Pro-Asp

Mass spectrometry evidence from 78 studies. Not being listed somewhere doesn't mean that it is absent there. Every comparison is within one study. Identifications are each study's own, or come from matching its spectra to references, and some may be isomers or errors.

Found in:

• feces (Mus musculus) | 7 studies
• feces (Homo sapiens) | 6 studies
• urine (Homo sapiens) | 2 studies
• blood serum (Mus musculus) | 2 studies
• cecal contents (Mus musculus) | 2 studies
• longissimus dorsi muscle (Ovis aries) | 2 studies
• intestinal contents (Acrossocheilus fasciatus) | 1 study
• salivary gland (Aedes aegypti) | 1 study
• cultured cells (Alexandrium pacificum) | 1 study
• leaf (Avena sativa) | 1 study
• midgut (Bombyx mori) | 1 study
• whole larva (Bombyx mori) | 1 study
• rumen fluid (Bos grunniens) | 1 study
• rumen fluid (Bos taurus) | 1 study
• whole organism (Caenorhabditis elegans) | 1 study
• skeletal muscle (Capra hircus) | 1 study
• rumen fluid (Capra hircus) | 1 study
• antler tip mesenchyme (Cervus nippon) | 1 study
• intestinal contents (Cyprinus carpio) | 1 study
• larva (Danio rerio) | 1 study
• gut (Eisenia fetida) | 1 study
• liver (Eleutheronema tetradactylum) | 1 study
• lung (Gallus gallus) | 1 study
• lung (Gallus gallus with Avian orthoavulavirus 1) | 1 study
• cecal contents (Gallus gallus) | 1 study
• jejunal contents (Gallus gallus) | 1 study
• leaf (Ginkgo biloba) | 1 study
• myometrium (Homo sapiens) | 1 study
• blood plasma (Homo sapiens) | 1 study
• HK-2 cells (Homo sapiens) | 1 study
• HEK293 cells (Homo sapiens) | 1 study
• stomach (Homo sapiens) | 1 study
• saliva (Homo sapiens) | 1 study
• breast milk (Homo sapiens) | 1 study
• A549 cells (Homo sapiens) | 1 study
• A549 cells (Homo sapiens with Alphainfluenzavirus influenzae) | 1 study
• colon (Mus musculus) | 1 study
• heart (Mus musculus) | 1 study
• hepatocellular carcinoma (Mus musculus) | 1 study
• 4T1 tumor (Mus musculus) | 1 study
• intestine (Mus musculus) | 1 study
• colonic contents (Mus musculus) | 1 study
• intestinal contents (Mus musculus) | 1 study
• intestinal contents (Mus musculus with Escherichia coli) | 1 study
• NIH-3T3 cells (Mus musculus) | 1 study
• RAW264.7 cells (Mus musculus) | 1 study
• bone marrow-derived macrophages (Mus musculus) | 1 study
• root (Nicotiana tabacum) | 1 study
• longissimus dorsi muscle (Oryctolagus cuniculus) | 1 study
• rumen fluid (Ovis aries) | 1 study
• rhizome (Paris fargesii) | 1 study
• rhizome (Paris forrestii) | 1 study
• rhizome (Paris polyphylla) | 1 study
• rhizome (Paris polyphylla var. yunnanensis) | 1 study
• gill (Penaeus vannamei) | 1 study
• colon (Rattus norvegicus) | 1 study
• cultured cells (Salmonella enterica) | 1 study
• intestine (Seriola dumerili) | 1 study
• liver (Silurus meridionalis) | 1 study
• cultured cells (Streptomyces clavuligerus) | 1 study
• leaf (Zea mays) | 1 study

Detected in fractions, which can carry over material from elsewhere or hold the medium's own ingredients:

• cell suspension culture, soluble fraction (Arabidopsis thaliana) | 1 study
• cultured cells, extracellular vesicles (Bacillus subtilis) | 1 study
• cultured cells, culture medium (Enterococcus faecium) | 1 study
• cultured cells, culture medium (Lacticaseibacillus rhamnosus) | 1 study
• cultured cells, outer membrane vesicles (Lactococcus lactis) | 1 study
• cultured cells, culture medium (Limosilactobacillus fermentum) | 1 study
• root, root exudates (Musa acuminata) | 1 study
• cultured cells, culture medium (Saccharomyces cerevisiae) | 1 study
• cultured cells, culture medium (Saccharomyces cerevisiae with Weissella confusa) | 1 study
• cultured cells, culture medium (Weissella confusa) | 1 study

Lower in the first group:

• influenza A H1N1 (WSN) infection vs mock, in human A549 lung adenocarcinoma cells: 2.2-fold (n=6)
• chronic kidney disease vs healthy, in human urine: 2.3-fold (n=9)